== Early metabolite response of wheat spikelets 12 h after deoxynivalenol treatment (near-isogenic line C3) ==

Fusarium graminearum produces deoxynivalenol (DON), a ribosome-binding toxin that halts protein synthesis and promotes head blight in wheat. Flowering ears of near-isogenic line C3 were given 1 mg of DON or water between palea and lemma of central spikelets. The treated ear section was collected 12 h later for targeted GC-MS of polar metabolites. The near-isogenic lines differ in which of the resistance loci Fhb1 and Qfhs.ifa-5A they carry.

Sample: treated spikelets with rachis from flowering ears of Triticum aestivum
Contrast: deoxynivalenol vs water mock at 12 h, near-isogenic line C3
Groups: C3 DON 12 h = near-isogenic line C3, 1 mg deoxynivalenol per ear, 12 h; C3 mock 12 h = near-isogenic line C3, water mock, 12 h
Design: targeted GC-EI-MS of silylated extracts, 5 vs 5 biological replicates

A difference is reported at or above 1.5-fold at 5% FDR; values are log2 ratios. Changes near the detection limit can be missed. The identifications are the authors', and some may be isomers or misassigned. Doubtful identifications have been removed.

Of 46 compounds compared, 5 were higher and 2 lower in “C3 DON 12 h” than in “C3 mock 12 h”.

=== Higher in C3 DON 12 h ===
Isoleucine: +1.4, 5/5 agree, q=2e-05; Lysine: +1.4, 5/5 agree, q=0.002; Valine: +0.8, 5/5 agree, q=0.002; Putrescine: +0.8, 5/5 agree, q=0.004; Tyrosine: +0.6, 5/5 agree, q=0.001.

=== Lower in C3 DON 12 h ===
Spermidine: -0.7, 5/5 agree, q=0.002; Glucose 6-phosphate: -0.6, 5/5 agree, q=0.004.

Isoleucine and lysine rise about 2.6-fold, with smaller gains in valine, putrescine and tyrosine. Spermidine and glucose 6-phosphate are lower in treated ears.